## Arabidopsis thaliana leaf metabolites in the ino80 mutant versus wild type 6 h after Botrytis cinerea inoculation (negative ion mode)

INO80 is the ATPase subunit of a conserved chromatin-remodelling complex that repositions nucleosomes and so influences gene expression. Plants lacking functional INO80 are less susceptible to Botrytis cinerea, a necrotrophic fungus that kills host cells and feeds on the dead tissue. Here leaves of 5-6-week-old ino80 mutant and wild-type plants were compared 6 h after inoculation with a B. cinerea spore suspension, using untargeted reverse-phase LC-MS/MS in negative ion mode.

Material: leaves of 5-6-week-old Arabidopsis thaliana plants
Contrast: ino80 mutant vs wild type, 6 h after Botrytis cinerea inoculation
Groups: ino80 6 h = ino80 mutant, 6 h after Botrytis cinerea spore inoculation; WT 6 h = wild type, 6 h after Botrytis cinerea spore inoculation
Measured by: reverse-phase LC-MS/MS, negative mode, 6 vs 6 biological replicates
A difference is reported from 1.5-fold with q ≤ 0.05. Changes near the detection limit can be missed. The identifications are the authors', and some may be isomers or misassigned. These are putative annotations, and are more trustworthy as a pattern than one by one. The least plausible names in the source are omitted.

Of 38 compounds tested, 17 were higher and 2 lower in “ino80 6 h” than in “WT 6 h”.

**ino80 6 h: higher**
{"name": "Uric acid", "factor": "9.6×", "same_direction_in": "6/6"}
{"name": "4-Hydroxybenzoic acid glucoside", "factor": "4.2×", "same_direction_in": "6/6"}
{"name": "2-Isopropylmalic acid", "factor": "2.4×", "same_direction_in": "6/6"}
{"name": "Indole-3-carbonyl glucoside", "factor": "2.4×", "same_direction_in": "6/6"}
{"name": "4-Methoxyglucobrassicin", "factor": "2.2×", "same_direction_in": "6/6"}
{"name": "Leu-Glu", "factor": "2.1×", "same_direction_in": "6/6"}
{"name": "Caffeic acid", "factor": "2.1×", "same_direction_in": "6/6"}
{"name": "Ser-Phe", "factor": "2.1×", "same_direction_in": "6/6"}
{"name": "Leu-Leu", "factor": "2×", "same_direction_in": "6/6"}
{"name": "1-O-Sinapoyl-beta-D-glucose", "factor": "1.9×", "same_direction_in": "6/6"}
{"name": "Phe-Ile", "factor": "1.8×", "same_direction_in": "6/6"}
{"name": "13-HOTrE", "factor": "1.8×", "same_direction_in": "6/6"}
{"name": "12-Sulfooxy-9,10-dihydrojasmonic acid", "factor": "1.8×", "same_direction_in": "6/6"}
{"name": "Val-Ile", "factor": "1.8×", "same_direction_in": "6/6"}
{"name": "LPE 18:3", "factor": "1.7×", "same_direction_in": "6/6"}
{"name": "Thr-Ile", "factor": "1.6×", "same_direction_in": "6/6"}
{"name": "dinor-OPDA", "factor": "1.6×", "same_direction_in": "6/6"}

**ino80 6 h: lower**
{"molecule": "Glucobrassicin", "factor": "2×", "same_direction_in": "5/6"}
{"molecule": "Malic acid", "factor": "1.5×", "same_direction_in": "6/6"}

Indole glucosinolate metabolism shifts in the mutant, with 4-methoxyglucobrassicin higher and its precursor glucobrassicin lower. Several oxylipins are also higher, including 13-HOTrE, dinor-OPDA and the sulfated jasmonate 12-sulfooxy-9,10-dihydrojasmonic acid, alongside a group of small dipeptides. Much of this pattern is already partly present in mutant leaves sampled at the moment of inoculation, so it reflects the genotype as well as the early infection response.